TG 15:0_18:1_18:1

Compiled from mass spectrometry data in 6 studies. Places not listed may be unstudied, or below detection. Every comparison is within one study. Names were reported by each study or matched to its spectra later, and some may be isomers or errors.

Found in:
* blood plasma (Mus musculus)  2 studies
* liver (Mus musculus)  2 studies
* heart (Mus musculus)  2 studies
* cultured cells (Emiliania huxleyi)  1 study